Phe-Leu

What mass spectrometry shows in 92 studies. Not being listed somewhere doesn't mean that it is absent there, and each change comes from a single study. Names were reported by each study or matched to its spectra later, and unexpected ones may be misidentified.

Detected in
• feces (Homo sapiens) | 8 studies
• liver (Mus musculus) | 6 studies
• feces (Mus musculus) | 6 studies
• blood serum (Homo sapiens) | 5 studies
• blood plasma (Homo sapiens) | 5 studies
• colon contents (Mus musculus) | 5 studies
• saliva (Homo sapiens) | 3 studies
• cecal contents (Mus musculus) | 3 studies
• rumen fluid (Bos taurus) | 2 studies
• intestinal contents (Mus musculus) | 2 studies
• liver (Rattus norvegicus) | 2 studies
• intestinal contents (Acrossocheilus fasciatus) | 1 study
• feces (Andrias davidianus) | 1 study
• leaf (Arabidopsis thaliana) | 1 study
• leaf (Arabidopsis thaliana with Botrytis cinerea) | 1 study
• fruiting body (Auricularia heimuer) | 1 study
• cultured cells (Bacillus siamensis) | 1 study
• rumen fluid (Bos grunniens) | 1 study
• jejunal contents (Bos taurus) | 1 study
• feces (Bos taurus) | 1 study
• rumen fluid (Capra hircus) | 1 study
• pistil (Clematis) | 1 study
• intestinal contents (Cyprinus carpio) | 1 study
• cecal contents (Gallus gallus) | 1 study
• jejunal contents (Gallus gallus) | 1 study
• mycelium (Glomerella cingulata) | 1 study
• cultured cells (Hannaella zeae) | 1 study
• breast milk (Homo sapiens) | 1 study
• hepatopancreas (Macrobrachium rosenbergii) | 1 study
• intestinal contents (Micropterus salmoides) | 1 study
• blood serum (Mus musculus) | 1 study
• hippocampus (Mus musculus) | 1 study
• colon (Mus musculus) | 1 study
• subcutaneous adipose tissue (Mus musculus) | 1 study
• feces (Ovis aries) | 1 study
• leaf (Piper sarmentosum) | 1 study
• flower (Piper sarmentosum) | 1 study
• fruit (Piper sarmentosum) | 1 study
• stem (Piper sarmentosum) | 1 study
• fruiting body (Pleurotus geesteranus) | 1 study
• leaf (Populus deltoides) | 1 study
• phloem (Populus deltoides) | 1 study
• feces (Rattus norvegicus) | 1 study
• blood serum (Rattus norvegicus) | 1 study
• cecal contents (Rattus norvegicus) | 1 study
• liver (Silurus meridionalis) | 1 study
• intestinal contents (Siniperca chuatsi) | 1 study
• fruit (Solanum lycopersicum) | 1 study
• mycelium (Verticillium dahliae) | 1 study
• forest soil (microbial community) | 1 study

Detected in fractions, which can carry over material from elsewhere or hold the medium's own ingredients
• cultured cells, culture medium (Akkermansia muciniphila) | 1 study
• root exudate, root exudates (Arabidopsis thaliana) | 1 study
• cultured cells, culture medium (Enterococcus faecium) | 1 study
• Caco-2 cells, culture medium (Homo sapiens) | 1 study
• hepatocytes, culture medium (Homo sapiens) | 1 study
• cultured cells, culture medium (Lacticaseibacillus rhamnosus) | 1 study
• cultured cells, outer membrane vesicles (Lactococcus lactis) | 1 study
• leaf apoplast, apoplastic fluid (Lactuca sativa with Escherichia coli) | 1 study
• cultured cells, culture medium (Limosilactobacillus fermentum) | 1 study
• cultured cells, culture medium (Myxococcus xanthus) | 1 study
• cultured cells, culture medium (Saccharomyces cerevisiae) | 1 study
• cultured cells, extracellular vesicles (Shewanella oneidensis) | 1 study

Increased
• diabetic kidney disease vs controls, in fasting blood serum from adults: 6.8-fold (n=8)
• LPS+OVA airway inflammation vs PBS control, females, in caecal contents of juvenile BALB/c mice: 1.7-fold (n=5)